== Serum lipids in severe versus mild COVID-19 in hospitalized patients ==

Hospitalized COVID-19 patients in Naples, Italy, were graded on a seven-point clinical ordinal scale. Serum from severe cases is compared with serum from mild cases. Lipids were quantified with a targeted kit using flow-injection tandem mass spectrometry, which resolves species by class and chain composition but not exact isomers.

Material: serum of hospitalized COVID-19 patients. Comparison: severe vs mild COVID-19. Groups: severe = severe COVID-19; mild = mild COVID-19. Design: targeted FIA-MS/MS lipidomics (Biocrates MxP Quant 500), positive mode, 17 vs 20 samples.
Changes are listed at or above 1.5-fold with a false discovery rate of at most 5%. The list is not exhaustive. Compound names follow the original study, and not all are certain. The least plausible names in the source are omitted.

Of 408 compounds tested, none was higher and 4 lower in “severe” than in “mild”.

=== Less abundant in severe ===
compound,fold,replicates_agreeing
HexCer 18:2;O2/24:0,1.8x,14/17
HexCer 18:2;O2/22:0,1.7x,16/17
HexCer 18:1;O2/23:0,1.7x,16/17
PC O-34:3,1.7x,14/17

Hexosylceramides with 22- to 24-carbon acyl chains and one ether-linked phosphatidylcholine are lower in severe cases. Severe patients are likely to have received more intensive treatment, such as corticosteroids and ventilation, which could also influence serum lipids.